## LPC 19:1

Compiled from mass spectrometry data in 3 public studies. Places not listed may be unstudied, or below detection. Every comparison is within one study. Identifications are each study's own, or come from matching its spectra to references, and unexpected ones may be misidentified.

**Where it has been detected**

• young adult (Caenorhabditis elegans)	1 study
• blood serum (Homo sapiens)	1 study
• ovary (Mytilus edulis)	1 study
• testis (Mytilus edulis)	1 study